Wheat ear metabolites 96 h after deoxynivalenol versus water in cultivar Remus

Deoxynivalenol, a trichothecene produced by Fusarium graminearum, inhibits protein synthesis and is a virulence factor in Fusarium head blight. Flowering ears of spring wheat cultivar Remus received 1 mg of the toxin or water on ten central spikelets. The treated part of the ear was harvested four days later and analysed by targeted GC-MS.

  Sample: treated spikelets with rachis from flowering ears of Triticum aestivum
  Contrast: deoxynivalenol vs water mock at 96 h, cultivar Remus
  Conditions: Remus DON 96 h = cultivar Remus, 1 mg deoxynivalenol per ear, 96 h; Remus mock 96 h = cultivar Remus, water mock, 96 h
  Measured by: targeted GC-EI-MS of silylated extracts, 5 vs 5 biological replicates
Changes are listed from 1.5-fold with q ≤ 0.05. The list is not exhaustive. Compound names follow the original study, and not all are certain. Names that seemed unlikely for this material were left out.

Of 47 compounds compared, 7 were higher and 1 lower in “Remus DON 96 h” than in “Remus mock 96 h”.

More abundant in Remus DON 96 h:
  Cysteine: 4.4-fold, 5/5 agree
  Tyrosine: 3.6-fold, 5/5 agree
  Putrescine: 2.5-fold, 5/5 agree
  Lysine: 2.1-fold, 5/5 agree
  Phenylalanine: 2.1-fold, 5/5 agree
  Isoleucine: 2-fold, 5/5 agree
  Tryptophan: 1.9-fold, 5/5 agree

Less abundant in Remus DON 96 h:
  Alanine: 1.5-fold, 5/5 agree

Cysteine shows the largest rise. The aromatic amino acids tyrosine, phenylalanine and tryptophan, along with lysine, isoleucine and putrescine, remain higher in toxin-treated ears, while alanine is lower.